Title: Dissolved metabolites released by the sea fan Gorgonia ventalina into filtered Caribbean seawater (targeted, positive mode)

Sea fan colonies (Gorgonia ventalina, an octocoral) from reefs in St. John, U.S. Virgin Islands, were incubated for 8 hours in illuminated tanks of 0.2 µm-filtered offshore seawater. The water was compared with filtered seawater held the same way without an organism. Dissolved metabolites were collected by solid-phase extraction and quantified against calibration standards by targeted LC-MS/MS.

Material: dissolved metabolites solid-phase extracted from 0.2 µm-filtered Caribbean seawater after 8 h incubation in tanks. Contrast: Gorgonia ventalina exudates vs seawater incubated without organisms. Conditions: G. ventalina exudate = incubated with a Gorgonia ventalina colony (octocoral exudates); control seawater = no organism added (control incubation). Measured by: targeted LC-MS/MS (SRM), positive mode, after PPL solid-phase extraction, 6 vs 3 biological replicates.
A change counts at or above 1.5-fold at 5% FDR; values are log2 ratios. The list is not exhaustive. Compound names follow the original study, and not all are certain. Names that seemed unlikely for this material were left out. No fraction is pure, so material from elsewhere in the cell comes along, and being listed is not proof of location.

Of 25 compounds compared, 5 were higher and none lower in “G. ventalina exudate” than in “control seawater”.

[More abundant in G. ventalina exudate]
Kynurenine: +2.6, 6/6 agree; Phenylalanine: +2.5, 6/6 agree; Guanosine: +2.1, 6/6 agree; Tyrosine: +1.9, 6/6 agree; Leucine: +1.4, 6/6 agree.

Compounds higher in sea-fan water include aromatic and branched-chain amino acids (phenylalanine, tyrosine, leucine), together with kynurenine, a product of tryptophan breakdown, and the nucleoside guanosine. These are labile, readily used forms of organic nitrogen that reef bacteria could take up.